**Glycodeoxycholic acid sulfate**

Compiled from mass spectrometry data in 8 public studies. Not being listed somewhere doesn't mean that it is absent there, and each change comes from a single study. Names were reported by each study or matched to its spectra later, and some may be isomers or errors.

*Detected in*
  blood plasma (Homo sapiens): 4 studies
  blood serum (Homo sapiens): 3 studies
  urine (Homo sapiens): 1 study

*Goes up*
  transplant recipients without GVHD (day 90) vs healthy sibling donors [human EDTA blood plasma from adults in HLA-identical sibling stem cell transplant pairs]: 2.6-fold (n=30)
  end-stage renal disease vs healthy [blood serum of adults]: 1.7-fold (n=68)